## Metabolites in human HepG2 liver cancer cells with or without glucose after metformin withdrawal

HepG2 hepatocellular carcinoma cells were first treated for 24 h with 2.5 mM metformin, an antidiabetic drug that inhibits mitochondrial complex I, in 5 mM glucose. Metformin was then removed and the cells were kept for 48 h either without glucose or in 5 mM glucose. The two groups share the same history and differ only in glucose supply during the recovery period.

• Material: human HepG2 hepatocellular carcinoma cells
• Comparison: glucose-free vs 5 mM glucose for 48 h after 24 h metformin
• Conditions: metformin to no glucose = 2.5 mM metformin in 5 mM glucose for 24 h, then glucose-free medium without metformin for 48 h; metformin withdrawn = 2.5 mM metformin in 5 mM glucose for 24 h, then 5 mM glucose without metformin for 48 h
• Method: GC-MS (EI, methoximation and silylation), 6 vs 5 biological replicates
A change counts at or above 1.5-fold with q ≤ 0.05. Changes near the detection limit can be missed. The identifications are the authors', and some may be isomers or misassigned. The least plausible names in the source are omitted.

Of 30 compounds tested, none was higher and 7 lower in “metformin to no glucose” than in “metformin withdrawn”.

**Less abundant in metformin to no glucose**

| Name | Factor | Consistent replicates | q |
| --- | --- | --- | --- |
| Alanine | 4.6x | 6/6 | 0.002 |
| Hypoxanthine | 3x | 6/6 | 0.03 |
| Citric acid | 2.6x | 6/6 | 0.004 |
| Glutamic acid | 2x | 6/6 | 0.02 |
| Malic acid | 1.9x | 6/6 | 0.03 |
| Succinic acid | 1.9x | 6/6 | 0.02 |
| Pantothenic acid | 1.6x | 6/6 | 0.04 |

The cells kept without glucose have lower alanine, glutamic acid and several tricarboxylic acid cycle intermediates (citric, malic and succinic acid). Alanine is made from pyruvate, so its drop fits less glycolytic carbon.